Title: Metabolites identified in root exudates of hydroponic Brassica rapa var. perviridis seedlings

Seedlings of the leafy vegetable Brassica rapa var. perviridis were grown in half-strength Hoagland solution. Some were exposed to the herbicide nicosulfuron, a sulfonylurea that blocks acetolactate synthase and so the making of the branched-chain amino acids valine, leucine and isoleucine, and others were left untreated. After washing, each plant's roots released compounds into sterile water for two days, and this exudate was freeze-dried, extracted in methanol and profiled by liquid chromatography–mass spectrometry. The list gathers the names identified across all groups together.

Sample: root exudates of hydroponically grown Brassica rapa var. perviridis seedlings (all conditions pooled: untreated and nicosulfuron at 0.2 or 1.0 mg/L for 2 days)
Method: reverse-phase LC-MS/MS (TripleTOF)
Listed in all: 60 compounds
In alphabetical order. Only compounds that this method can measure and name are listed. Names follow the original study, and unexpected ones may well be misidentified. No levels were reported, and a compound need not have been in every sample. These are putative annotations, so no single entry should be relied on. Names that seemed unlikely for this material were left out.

4-Hydroxybenzaldehyde
4-Hydroxybenzoic acid
4-Hydroxyphenylpyruvic acid
4-Methoxyglucobrassicin
5'-Methylthioadenosine
Adenine
Adenosine
Arginine
Azelaic acid
Benzoic acid
Betaine
Choline
Cytosine
FA 18:3
Ferulic acid
Glucoalyssin
Glucobrassicin
Glucoerucin
Gluconapin
Glutamic acid
Glycerophosphocholine
Guanosine
Histidine
Indole-3-carboxaldehyde
Indole-3-carboxylic acid
Inosine
Isoleucine
Lactic acid
LPC 18:1
LPC 18:2
LPC 18:3
LPE 18:1
LPE 18:2
LPE 18:3
Lysine
Malic acid
Methionine
Methionine sulfoxide
Myristic acid
Neoglucobrassicin
Nicotinamide
Orotic acid
Palmitic acid
Palmitoleic acid
Phenylalanine
Pipecolic acid
Proline
Pyridoxine
Riboflavin
Scopoletin
Sinapaldehyde
Sinapic acid
Spermidine
Stearic acid
Succinic acid
Sucrose
Syringic acid
Tryptophan
Uracil
Valine

Glucosinolates, the sulfur-containing defence compounds typical of the cabbage family, are well represented, both aliphatic forms such as gluconapin, glucoerucin and glucoalyssin and indole forms such as glucobrassicin, 4-methoxyglucobrassicin and neoglucobrassicin. Phenolic acids and aldehydes (ferulic, sinapic, syringic and 4-hydroxybenzoic acids, sinapaldehyde), the coumarin scopoletin, amino acids, nucleosides, and choline and uracil, which the study links to recruiting Pseudomonas, also appear. The lysophospholipids and sucrose may partly come from leakage or damaged root cells and not only from active secretion.